BMP 18:1_22:6

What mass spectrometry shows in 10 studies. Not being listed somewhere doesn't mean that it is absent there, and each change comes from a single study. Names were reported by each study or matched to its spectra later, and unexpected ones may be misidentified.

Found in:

- HCT116 cells (Homo sapiens)  1 study
- LIM1215 cells (Homo sapiens)  1 study
- 786-O xenograft tumor (Homo sapiens with Mus musculus)  1 study
- meningioma (Homo sapiens)  1 study
- PANC-1 cells (Homo sapiens)  1 study
- SW1990 cells (Homo sapiens)  1 study
- group 2 innate lymphoid cells (Mus musculus)  1 study
- bone marrow-derived osteoclasts (Mus musculus)  1 study
- liver (Mus musculus)  1 study
- hepatocytes (Mus musculus)  1 study
- kidney (Mus musculus)  1 study
- liver (Sus scrofa)  1 study

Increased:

- Darapladib vs no inhibitor, both during 5 days of RANKL-induced osteoclast differentiation, in osteoclasts differentiated with RANKL from mouse bone marrow-derived macrophages: 1.8x (n=5)
- high-fat diet vs normal control chow, in kidneys of 8-month-old female C57BL/6J mice: 2.5x (n=3)

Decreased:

- JTC801 (3.5 µM, 12 h) vs untreated, in human SW1990 pancreatic cancer cells: 3.6x (n=6)